# 3'-Sialyllactose

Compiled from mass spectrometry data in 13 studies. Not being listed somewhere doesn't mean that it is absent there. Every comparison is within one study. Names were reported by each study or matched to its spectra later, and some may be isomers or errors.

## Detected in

urine (Homo sapiens) [3 studies]
breast milk (Homo sapiens) [3 studies]
feces (Homo sapiens) [2 studies]
milk (Ailuropoda melanoleuca) [1 study]
milk (Bos taurus) [1 study]
colostrum (Homo sapiens) [1 study]
meconium (Homo sapiens) [1 study]
milk (Sus scrofa) [1 study]